Title: Metabolites detected in colonic contents of healthy male C57BL/6 mice by positive-mode LC-MS (1 to 129 of 258)

Colonic contents from healthy male C57BL/6 mice given vehicle were extracted and analysed by reverse-phase liquid chromatography with high-resolution mass spectrometry in positive ion mode. The contents combine food residue, host secretions, shed epithelial cells and gut bacteria.

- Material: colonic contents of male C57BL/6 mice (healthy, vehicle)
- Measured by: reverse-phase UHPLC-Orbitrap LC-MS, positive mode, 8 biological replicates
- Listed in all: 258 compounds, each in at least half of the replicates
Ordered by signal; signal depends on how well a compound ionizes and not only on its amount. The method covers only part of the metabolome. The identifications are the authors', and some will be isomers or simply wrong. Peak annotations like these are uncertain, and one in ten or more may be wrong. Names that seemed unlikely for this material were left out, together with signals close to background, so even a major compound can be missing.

LPC 18:0; PC 16:0_18:2; Isoleucine; PC 18:0_20:4; Phenylalanine; PC 16:0_18:1; PC 16:0_20:3; LPC 18:1; Urobilin; LPC 17:0; Tryptophan; PC 16:0_22:6; LPE 15:0; LPE 16:0; PC 18:2_18:2; gamma-Glu-Leu; LPE 18:1.
LPC 15:0; Hyocholic acid; Proline; Methionine; Leu-Pro; Sphingosine; Valine; LPE 18:2; Arginine; Ile-Pro; LPC 14:0; Pro-Val; Creatine; LPE 17:0; CAR 16:0; Phe-Pro; LPE 20:4.
gamma-Glu-Val; PC 18:0_22:6; CAR 18:0; Lysine; CAR 18:2; LPE 14:0; CAR 2:0; Pro-Pro; Gly-Ile; Sphinganine; Stearoyl ethanolamide; LPE 22:6; PC 18:1_22:6; CAR 14:0; CAR 16:1; Tyr-Pro; Phytosphingosine.
CAR 14:1; Pro-Phe; Citrulline; Glycerophosphocholine; Deoxyguanosine; Ile-Lys; Gln-Leu; Glu-Val; Glu-Leu; Asn-Leu; Ile-Ser; His-Leu; Thr-Glu; Gly-Tyr; LPE 16:1; Nicotinamide; Leu-Val.
Pro-Thr; Palmitoylethanolamide; Tyr-Val; gamma-Glu-Glu; Leu-Leu; Indole-3-carboxylic acid; N-Acetyllysine; 5-Hydroxyindoleacetic acid; Protoporphyrin IX; Ser-Phe; Thr-Leu; Ile-Gln; Ile-Ile; Trp-His; Gly-Glu; CAR 4:0; Uracil.
Glu-Arg; Ile-Gly; N6-Acetyllysine; Riboflavin; Carnitine; Pro-Gln; Trp-Glu; Asp-Pro; Ser-Ile; Glu-Lys; gamma-Glu-Ala; Ser-Glu; Asn-Lys; Ser-Val; 12,13-DiHOME; Ile-Ala; Ala-Val.
Lys-Leu; Thr-Val; Asn-Val; Ala-Phe; Gln-Ile; CAR 3:0; N-Acetylneuraminic acid; Phe-Phe; Tyr-Ile; PE 18:1_18:2; Taurine; Asn-Phe; N-Formylkynurenine; Thymidine; Gly-Met; Gln-Val; Glu-Pro.
Adenine; Phe-Ile; Pro-Met; Ile-Asn; Lys-Val; Ile-Tyr; MG 18:1; Pro-Gly; Met-Pro; Val-Thr.

Phosphatidylcholines and lysophosphatidylcholines give the strongest signals, followed by free amino acids such as isoleucine and phenylalanine. Urobilin, a bacterial breakdown product of bilirubin, ranks high, and odd-chain lysophosphatidylethanolamines (15:0, 17:0) are also prominent. Acylcarnitines, sphingoid bases and many dipeptides make up much of the remainder.